== Pseudomonas putida DOT-T1E wild type and efflux-pump mutants: polar metabolites across toluene exposure regimes and time ==

Solvent-tolerant Pseudomonas putida DOT-T1E was grown in LB alongside mutants lacking either the TtgGHI or the TtgABC toluene efflux pump; the two mutants are grouped together here. Cultures were left untreated, pre-exposed to toluene vapour, given a 0.1% (v/v) liquid toluene shock, or given vapour followed by the shock. They were sampled just before the shock and 10 and 60 minutes after it. Polar metabolites were measured by gas chromatography–mass spectrometry after derivatisation.

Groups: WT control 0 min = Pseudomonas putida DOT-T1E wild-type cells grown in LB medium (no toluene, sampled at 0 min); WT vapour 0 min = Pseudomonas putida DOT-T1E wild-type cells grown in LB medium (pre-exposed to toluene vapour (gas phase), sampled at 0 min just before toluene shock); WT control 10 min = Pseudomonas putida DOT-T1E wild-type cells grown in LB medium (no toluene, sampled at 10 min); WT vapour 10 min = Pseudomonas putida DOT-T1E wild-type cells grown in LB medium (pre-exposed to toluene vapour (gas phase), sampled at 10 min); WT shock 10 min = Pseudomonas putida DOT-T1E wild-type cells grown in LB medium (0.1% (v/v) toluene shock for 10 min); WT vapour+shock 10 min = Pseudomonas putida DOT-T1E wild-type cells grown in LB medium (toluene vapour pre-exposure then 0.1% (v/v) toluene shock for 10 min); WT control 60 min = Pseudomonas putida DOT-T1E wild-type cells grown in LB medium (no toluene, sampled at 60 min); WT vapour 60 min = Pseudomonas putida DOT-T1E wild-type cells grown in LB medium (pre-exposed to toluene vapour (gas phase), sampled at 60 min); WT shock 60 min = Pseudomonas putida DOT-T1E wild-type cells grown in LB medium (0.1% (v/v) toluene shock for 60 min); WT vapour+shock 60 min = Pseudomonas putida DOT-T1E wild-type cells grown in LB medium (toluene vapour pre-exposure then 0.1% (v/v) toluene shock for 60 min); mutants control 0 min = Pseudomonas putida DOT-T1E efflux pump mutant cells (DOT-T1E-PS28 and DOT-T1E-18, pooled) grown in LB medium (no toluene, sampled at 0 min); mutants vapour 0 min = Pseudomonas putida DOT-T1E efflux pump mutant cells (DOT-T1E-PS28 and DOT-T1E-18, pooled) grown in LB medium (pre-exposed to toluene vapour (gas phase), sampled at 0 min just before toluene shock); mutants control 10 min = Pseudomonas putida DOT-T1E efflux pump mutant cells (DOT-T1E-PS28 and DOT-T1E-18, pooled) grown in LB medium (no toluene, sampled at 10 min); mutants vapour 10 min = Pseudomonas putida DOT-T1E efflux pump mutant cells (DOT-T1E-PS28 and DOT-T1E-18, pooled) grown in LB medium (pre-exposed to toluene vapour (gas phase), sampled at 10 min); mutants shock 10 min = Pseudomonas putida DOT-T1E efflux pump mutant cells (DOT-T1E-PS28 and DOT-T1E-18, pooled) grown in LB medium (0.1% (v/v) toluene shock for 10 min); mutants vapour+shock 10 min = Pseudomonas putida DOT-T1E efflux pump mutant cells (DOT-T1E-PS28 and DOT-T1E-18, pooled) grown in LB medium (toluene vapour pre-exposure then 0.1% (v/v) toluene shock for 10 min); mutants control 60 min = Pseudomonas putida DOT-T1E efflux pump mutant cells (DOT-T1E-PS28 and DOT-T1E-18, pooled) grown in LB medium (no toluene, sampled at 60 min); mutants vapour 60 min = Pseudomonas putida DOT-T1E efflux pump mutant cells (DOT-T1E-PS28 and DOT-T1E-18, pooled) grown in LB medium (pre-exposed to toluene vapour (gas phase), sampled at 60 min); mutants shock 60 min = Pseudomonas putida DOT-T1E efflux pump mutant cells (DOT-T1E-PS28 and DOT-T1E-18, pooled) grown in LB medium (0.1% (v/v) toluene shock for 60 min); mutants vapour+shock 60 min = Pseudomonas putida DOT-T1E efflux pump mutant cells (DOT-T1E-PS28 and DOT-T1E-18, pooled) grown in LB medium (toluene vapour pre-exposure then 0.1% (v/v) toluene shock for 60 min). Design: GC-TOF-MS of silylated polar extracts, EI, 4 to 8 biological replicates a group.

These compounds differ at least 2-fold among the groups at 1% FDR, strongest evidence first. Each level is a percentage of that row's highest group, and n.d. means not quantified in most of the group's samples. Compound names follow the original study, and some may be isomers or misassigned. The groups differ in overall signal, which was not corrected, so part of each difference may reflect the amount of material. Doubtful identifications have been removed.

Name	WT control 0 min	WT vapour 0 min	WT control 10 min	WT vapour 10 min	WT shock 10 min	WT vapour+shock 10 min	WT control 60 min	WT vapour 60 min	WT shock 60 min	WT vapour+shock 60 min	mutants control 0 min	mutants vapour 0 min	mutants control 10 min	mutants vapour 10 min	mutants shock 10 min	mutants vapour+shock 10 min	mutants control 60 min	mutants vapour 60 min	mutants shock 60 min	mutants vapour+shock 60 min
Aspartic acid	21	46	35	45	62	71	24	27	43	63	35	72	47	63	81	81	45	84	100	90
Serine	11	56	31	70	69	100	15	26	30	58	15	42	24	46	48	57	33	73	57	60
Ornithine	29	56	30	91	50	85	28	73	71	72	49	53	52	52	49	54	44	81	69	100
Glycerol	37	23	44	31	39	43	43	41	71	30	52	53	61	76	81	89	57	58	100	77
Glutamine	61	76	60	92	67	60	88	88	50	39	93	84	94	77	85	69	100	98	87	72
Adenine	52	49	53	46	45	39	49	66	39	46	86	63	100	97	90	78	56	79	79	71

Serine and ornithine run higher in toluene-exposed wild-type cells than in time-matched untreated controls. Aspartic acid reaches its highest levels in the mutants exposed to toluene for 60 minutes. Glutamine varies comparatively little between groups.